dCDP

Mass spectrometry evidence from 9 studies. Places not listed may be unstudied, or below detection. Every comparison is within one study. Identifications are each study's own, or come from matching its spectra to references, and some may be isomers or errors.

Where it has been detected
  cultured cells (Escherichia coli)	1 study
  HCCLM3 cells (Homo sapiens)	1 study
  HCT116 cells (Homo sapiens)	1 study
  pluripotent stem cells (Homo sapiens)	1 study
  definitive endoderm (Homo sapiens)	1 study
  SCC13 cells (Homo sapiens)	1 study
  MDA-MB-231 cells (Homo sapiens)	1 study
  bone marrow-derived dendritic cells (Mus musculus)	1 study
  cultured cells (Salmonella enterica)	1 study
  cultured cells (Staphylococcus aureus)	1 study

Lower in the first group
  LPS-stimulated bone marrow-derived dendritic cells of mice | creatine supplementation vs none, both LPS-stimulated in dialyzed-serum medium | 1.9× (n=3)